# 9,10,13-TriHODE

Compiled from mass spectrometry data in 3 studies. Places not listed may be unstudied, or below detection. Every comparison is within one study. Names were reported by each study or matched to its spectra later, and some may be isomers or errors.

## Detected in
• leaf (Chimonobambusa quadrangularis): 1 study
• bark (Salix integra): 1 study
• bark (Salix miyabeana): 1 study
• flower (Salix songarica): 1 study
• leaf (Salix songarica): 1 study
• bark (Salix × jiangsuensis): 1 study